Positive-ion serum metabolites of ochratoxin A-exposed mice with or without bacterial extracellular vesicles

Male C57BL/6 mice given ochratoxin A, a food mycotoxin, by gavage every other day for four weeks also received either nothing else or extracellular vesicles purified by ultracentrifugation from cultures of the gut bacteria Akkermansia muciniphila and Lactobacillus johnsonii. The study proposes that these bacteria and their vesicles protect against ochratoxin A-induced cognitive impairment. Serum was compared by untargeted reverse-phase LC-MS in positive ion mode.

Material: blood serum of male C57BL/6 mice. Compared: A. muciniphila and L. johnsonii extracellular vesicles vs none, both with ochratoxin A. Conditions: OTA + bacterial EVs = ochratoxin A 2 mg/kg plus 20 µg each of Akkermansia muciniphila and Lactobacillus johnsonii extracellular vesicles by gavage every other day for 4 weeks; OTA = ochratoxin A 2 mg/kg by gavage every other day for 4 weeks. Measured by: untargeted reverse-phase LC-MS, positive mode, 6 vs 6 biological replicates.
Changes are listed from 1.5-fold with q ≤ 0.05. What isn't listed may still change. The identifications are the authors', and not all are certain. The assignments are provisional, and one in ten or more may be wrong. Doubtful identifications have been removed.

Of 44 compounds compared, 2 were higher and 8 lower in “OTA + bacterial EVs” than in “OTA”.

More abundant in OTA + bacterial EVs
compound,factor,same direction in
Xanthurenic acid,2.6-fold,6/6
5-Hydroxyindoleacetic acid,1.6-fold,6/6

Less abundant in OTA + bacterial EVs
compound,factor,same direction in
N-Acetylputrescine,20-fold,5/5
7-Ketolithocholic acid,2.8-fold,6/6
Sphingosine,1.9-fold,6/6
Aspartic acid,1.9-fold,6/6
Threonine,1.7-fold,6/6
Isoleucine,1.7-fold,6/6
Methionine,1.7-fold,6/6
Lysine,1.7-fold,6/6

With vesicles, N-acetylputrescine, 7-ketolithocholic acid and sphingosine are lower, while xanthurenic acid and 5-hydroxyindoleacetic acid are higher. Several amino acids (threonine, isoleucine, methionine, lysine, aspartic acid) are also lower. Vesicles from both species were given together, so the effect cannot be assigned to either.